Title: 3-Hydroxyhexanoic acid

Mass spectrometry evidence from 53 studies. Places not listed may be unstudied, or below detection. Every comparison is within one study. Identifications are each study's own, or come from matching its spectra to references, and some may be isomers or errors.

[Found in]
blood plasma (Homo sapiens) | 11 studies
blood serum (Mus musculus) | 7 studies
blood serum (Homo sapiens) | 6 studies
liver (Mus musculus) | 4 studies
urine (Homo sapiens) | 3 studies
feces (Homo sapiens) | 3 studies
breast milk (Homo sapiens) | 2 studies
cecal contents (Mus musculus) | 2 studies
gastrocnemius muscle (Mus musculus) | 2 studies
brain (Mus musculus) | 2 studies
milk (Bos taurus) | 1 study
feces (Felis catus) | 1 study
HEK293 cells (Homo sapiens) | 1 study
saliva (Homo sapiens) | 1 study
colostrum (Homo sapiens) | 1 study
sputum (Homo sapiens) | 1 study
Ramos cells (Homo sapiens) | 1 study
patient-derived xenograft tumor (Homo sapiens with Mus musculus) | 1 study
MCF-7 cells (Homo sapiens) | 1 study
MDA-MB-231 cells (Homo sapiens) | 1 study
glioblastoma xenograft (Homo sapiens with Mus musculus) | 1 study
pancreas (Homo sapiens) | 1 study
blood plasma (Mus musculus) | 1 study
skeletal muscle (Mus musculus) | 1 study
placenta (Mus musculus) | 1 study
fetal serum (Mus musculus) | 1 study
striatum (Mus musculus) | 1 study
heart (Mus musculus) | 1 study
quadriceps muscle (Mus musculus) | 1 study
grain (Oryza sativa) | 1 study
cecal content (Rattus norvegicus) | 1 study
blood serum (Rattus norvegicus) | 1 study
blood serum (Sus scrofa) | 1 study
heart (Sus scrofa) | 1 study
supragingival dental plaque (microbial community with Homo sapiens) | 1 study

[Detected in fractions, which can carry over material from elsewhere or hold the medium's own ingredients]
cultured cells, culture medium (Enterococcus faecalis) | 1 study
Ect1/E6E7 cells, culture medium (Homo sapiens) | 1 study
Ect1/E6E7 cells, culture medium (Homo sapiens with Gardnerella vaginalis) | 1 study
Ect1/E6E7 cells, culture medium (Homo sapiens with Lactobacillus crispatus) | 1 study
End1/E6E7 cells, culture medium (Homo sapiens) | 1 study
End1/E6E7 cells, culture medium (Homo sapiens with Lactobacillus crispatus) | 1 study
cultured cells, culture medium (Klebsiella aerogenes) | 1 study
cultured cells, culture medium (Morganella morganii) | 1 study
cultured cells, culture medium (Proteus mirabilis) | 1 study
cultured cells, culture medium (Providencia stuartii) | 1 study
cultured cells, culture medium (Staphylococcus aureus) | 1 study

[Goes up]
high-fat diet vs standard diet, wild type [blood serum of adult male C57BL/6J mice]: 5.4-fold (n=4)
high-fat diet vs standard diet, NQO1 transgenic [blood serum of adult male C57BL/6J mice]: 3.4-fold (n=5)
calorie restriction (fasted overnight) vs ad libitum feeding (not fasted) [blood serum of 87-week-old female C57BL/6J mice]: 1.5-fold (n=8)
live L. crispatus (24 h) vs untreated [culture supernatant of human Ect1/E6E7 ectocervical epithelial cells]: 2.3-fold (n=3)
live L. crispatus (24 h) vs untreated [culture supernatant of human End1/E6E7 endocervical epithelial cells]: 2.4-fold (n=3)
black rice varieties vs brown rice varieties [mature unmilled grains of Asian rice (Oryza sativa) varieties]: 3.2-fold (n=4)
black rice varieties vs red rice varieties [mature unmilled grains of Asian rice (Oryza sativa) varieties]: 2.2-fold (n=24)
high-fat diet vs standard diet, wild type [skeletal muscle of adult male C57BL/6J mice]: 2.2-fold (n=5)
high-fat diet vs standard diet, NQO1 transgenic [skeletal muscle of adult male C57BL/6J mice]: 2-fold (n=5)

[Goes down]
Charles River (hyperparasitemia-susceptible) vs Jackson (resistant) vendor mice [blood serum of 7-week-old female C57BL/6 mice]: 1.6-fold (n=6)
Charles River (hyperparasitemia-susceptible) vs Jackson (resistant) vendor mice [cecal content of 7-week-old female C57BL/6 mice]: 3.4-fold (n=6)
Envigo (hyperparasitemia-susceptible) vs Jackson (resistant) vendor mice [cecal content of 7-week-old female C57BL/6 mice]: 2-fold (n=6)